Daidzein

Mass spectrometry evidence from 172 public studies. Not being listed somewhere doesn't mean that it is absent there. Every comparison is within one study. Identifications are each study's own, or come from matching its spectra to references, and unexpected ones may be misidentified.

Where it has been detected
- feces (Mus musculus)  29 studies
- blood serum (Mus musculus)  26 studies
- feces (Homo sapiens)  15 studies
- cecal contents (Mus musculus)  12 studies
- colon contents (Mus musculus)  9 studies
- rumen fluid (Bos taurus)  8 studies
- blood serum (Rattus norvegicus)  8 studies
- liver (Mus musculus)  5 studies
- intestinal contents (Mus musculus)  5 studies
- blood plasma (Mus musculus)  5 studies
- feces (Bos taurus)  3 studies
- cecal contents (Gallus gallus)  3 studies
- cecal contents (Rattus norvegicus)  3 studies
- feces (Sus scrofa)  3 studies
- rectal contents (Bos taurus)  2 studies
- root (Glycine max)  2 studies
- urine (Homo sapiens)  2 studies
- colon (Mus musculus)  2 studies
- gastrocnemius muscle (Mus musculus)  2 studies
- feces (Rattus norvegicus)  2 studies
- blood plasma (Sus scrofa)  2 studies
- jejunal contents (Anas platyrhynchos)  1 study
- jejunum (Bos grunniens)  1 study
- jejunum (Bos grunniens with Escherichia coli)  1 study
- jejunum (Bos grunniens with Escherichia coli with Pediococcus pentosaceus)  1 study
- blood serum (Bos taurus)  1 study
- milk (Bos taurus)  1 study
- rectal contents (Capra hircus)  1 study
- rumen fluid (Capra hircus)  1 study
- xylem (Dalbergia odorifera)  1 study
- tuber (Dioscorea polystachya)  1 study
- milk (Equus caballus)  1 study
- feces (Felis catus)  1 study
- ileal contents (Gallus gallus)  1 study
- blood plasma (Gallus gallus)  1 study
- blood plasma (Gallus gallus with Mycoplasma synoviae)  1 study
- jejunal contents (Gallus gallus)  1 study
- tempeh (Glycine max with Rhizopus sp.)  1 study
- leaf (Glycine max)  1 study
- seed (Glycine max)  1 study
- stem (Glycine max)  1 study
- leaf (Glycine soja)  1 study
- blood serum (Homo sapiens)  1 study
- saliva (Homo sapiens)  1 study
- colostrum (Homo sapiens)  1 study
- blood plasma (Homo sapiens)  1 study
- patient-derived xenograft tumor (Homo sapiens with Mus musculus)  1 study
- duodenal contents (Mus musculus)  1 study
- jejunal contents (Mus musculus)  1 study
- ileal contents (Mus musculus)  1 study
- feces (Mus musculus with Chlamydia muridarum)  1 study
- jejunum (Mus musculus)  1 study
- feces (Mus musculus with Limosilactobacillus fermentum)  1 study
- feces (Mus musculus with Saccharomyces boulardii)  1 study
- colonic contents (Mus musculus)  1 study
- gut contents (Mus musculus)  1 study
- intestinal contents (Mus musculus with Escherichia coli)  1 study
- kidney (Mus musculus)  1 study
- placenta (Mus musculus)  1 study
- fetal serum (Mus musculus)  1 study
- blood serum (Mus musculus with Babesia microti)  1 study
- rumen fluid (Ovis aries)  1 study
- feces (Ovis aries)  1 study
- liver (Rattus norvegicus)  1 study
- urine (Rattus norvegicus)  1 study
- blood serum (Sus scrofa)  1 study
- jejunum (Sus scrofa)  1 study
- jejunal contents (Sus scrofa)  1 study
- stinky tofu brine (microbial community with Glycine max)  1 study
- rhizosphere soil (microbial community with Arachis hypogaea)  1 study
- rhizosphere soil (microbial community with Glycine max)  1 study

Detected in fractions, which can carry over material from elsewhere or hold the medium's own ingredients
- root, root exudates (Glycine max)  1 study

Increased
- EDTA blood plasma of adults; acute GvHD onset vs no GvHD, both after allogeneic stem cell transplant: 1.7-fold (n=12)
- EDTA blood plasma of adults; transplant recipients at acute GvHD onset vs healthy sibling donors: 2.5-fold (n=12)
- serum of C57BL/6 mice; cholecystectomy vs sham operation, 6 weeks after surgery: 14-fold (n=6)
- blood serum of adult male C57BL/6J mice; high-fat diet vs standard diet, wild type: quantified only in WT high-fat diet (n=4)
- blood serum of adult male C57BL/6J mice; high-fat diet vs standard diet, NQO1 transgenic: quantified only in NQO1-Tg high-fat diet (n=5)
- colonic contents of mice; antibiotic cocktail vs none, both with DHA: 13-fold (n=6)
- colonic contents of mice; antibiotic cocktail vs none, both with EPA: 17-fold (n=6)
- colonic contents of mice; ampicillin vs none, both with DHA: 24-fold (n=6)
- colonic contents of mice; ampicillin vs none, both with EPA: 18-fold (n=6)
- colonic contents of mice; vancomycin vs none, both with DHA: 42-fold (n=6)
- colonic contents of male C57BL/6 mice; DSS-induced colitis vs healthy: 16-fold (n=8)
- feces of mice; non-absorbable antibiotics vs saline, both after total lung irradiation: 2.7-fold (n=6)
- feces of mice; antibiotic treatment vs none, both PRV-infected (2 dpi): 6.7-fold (n=4)
- feces of mice; fecal microbiota transplantation vs none after antibiotics, both PRV-infected (2 dpi): 3.4-fold (n=4)
- jejunal contents of 21-day-old Bamei suckling piglets; early supplementary milk replacer vs sow's milk only: 3.1-fold (n=17)
- leaves of 1-month-old soybean (Glycine max cv. Daewon) plants; ethylene via ethephon (72 h) vs water control: 3.3-fold (n=4)
- rhizosphere soil of field-grown peanut (Arachis hypogaea) plants at flowering in a long-term cropping experiment; peanut-oilseed rape rotation vs peanut monoculture: 6-fold (n=7)
- roots of Stylosanthes guianensis grown in acidic soil; Bradyrhizobium LZ3-2 inoculation vs uninoculated, 60 days in acidic soil: 3.4-fold (n=3)
- tubers of 'Tiegun' yam (Dioscorea polystachya); 150 vs 90 days after planting: 680-fold (n=6)
- tubers of 'Tiegun' yam (Dioscorea polystachya); 180 vs 90 days after planting: 600-fold (n=6)
- urine (spot and 24-h) of adults in an inpatient feeding trial; ultra-processed diet vs unprocessed diet (2 weeks each, crossover): quantified only in ultra-processed diet (n=20)

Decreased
- blood serum of LPS-treated mice; high-fat diet vs normal diet, both with LPS: 92-fold (n=6)
- serum of male C57BL/6 mice; intratracheal LPS (8 h) vs saline: 52-fold (n=5)
- blood serum of 87-week-old female C57BL/6J mice; calorie restriction (fasted overnight) vs ad libitum feeding (not fasted): quantified only in ad libitum (n=8)
- cecal contents of male C57BL/6J mice; high-fat diet vs normal chow, both under normal light/dark cycle: 19-fold (n=6)
- stool of human infants vs stool of postpartum mothers; infants vs their mothers, 3 months postpartum: 140-fold (n=41)
- Changsha stinky tofu fermentation brine; 15 days vs 0 days of fermentation: 5.5-fold (n=6)
- Changsha stinky tofu fermentation brine; 30 days vs 0 days of fermentation: 2.1-fold (n=6)